# Lipids of surgically resected human cerebral cortex from non-epileptic controls (negative ion mode)

Cerebral cortex was removed during surgery from people without epilepsy, who were operated on for benign brain tumours or trauma. Lipids were extracted with methanol and MTBE and profiled by reversed-phase LC-MS/MS in negative ion mode. This tissue serves as the reference for comparison with cortex from drug-resistant temporal lobe epilepsy.

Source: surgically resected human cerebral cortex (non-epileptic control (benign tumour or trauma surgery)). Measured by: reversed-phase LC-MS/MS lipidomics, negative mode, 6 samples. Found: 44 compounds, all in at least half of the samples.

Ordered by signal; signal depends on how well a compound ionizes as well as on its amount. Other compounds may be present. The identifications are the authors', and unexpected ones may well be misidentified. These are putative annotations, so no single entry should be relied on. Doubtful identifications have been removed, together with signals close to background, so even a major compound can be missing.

PE O-16:1/22:4
PE P-18:1/20:4
FA 20:4
PE O-18:1_18:1
FA 22:6
PC 16:0_22:4
PE P-18:0/22:5
PI 16:0_18:1
HexCer 18:1;O2/18:1
PC 18:1_22:4
PE O-16:0_20:4
PG 18:0_18:1
PG 18:0_20:4
PS 18:0_18:1
FA 22:5
PS 18:0_20:4
PI 18:0_20:3
PG 16:0_16:0
PE P-18:0/16:0
PG 16:0_22:6
PG 16:0_18:2
PI 16:0_22:5
PI 18:1_20:3
PI 16:0_20:3
LPI 20:4
PS 18:0_22:5
PE 16:0_18:0
PS 16:0_22:6
Cer 18:1;O2/18:1
PG 18:0_22:6
PI 16:0_22:4
LPE 16:1
LPG 16:0
PS 18:0_20:3
PE P-16:0/20:4
PS 16:0_18:1
PI 18:0_22:5
LPE 18:2
LPG 18:0
LPI 18:0
LPI 22:6
LPI 18:1
GD1b 18:0;O2/18:1
LPI 16:0

Ether-linked phosphatidylethanolamines (plasmalogens) carrying 20:4 and 22:4 chains rank at the top, consistent with the high ether-lipid content of brain membranes. Free arachidonic (20:4) and docosahexaenoic (22:6) acids are also prominent, and some of this may be released by phospholipase activity between resection and freezing. Control tissue came from tumour or trauma surgery, so it may not be fully normal cortex.